TG 16:0_34:1

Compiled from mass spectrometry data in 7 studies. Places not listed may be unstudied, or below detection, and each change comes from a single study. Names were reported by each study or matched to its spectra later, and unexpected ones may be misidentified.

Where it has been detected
  N/TERT-1 cells (Homo sapiens) [1 study]
  786-O xenograft tumor (Homo sapiens with Mus musculus) [1 study]
  blood serum (Homo sapiens) [1 study]
  blood plasma (Homo sapiens) [1 study]
  breast cancer cell lines (Homo sapiens) [1 study]
  EO771 cells (Mus musculus) [1 study]

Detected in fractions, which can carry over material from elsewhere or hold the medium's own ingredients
  BV-2 cells, culture medium (Mus musculus) [1 study]

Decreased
  palmitoleic acid (5 µM, 2 days) vs DMSO — mouse EO771 breast cancer cells — 1.5× (n=3)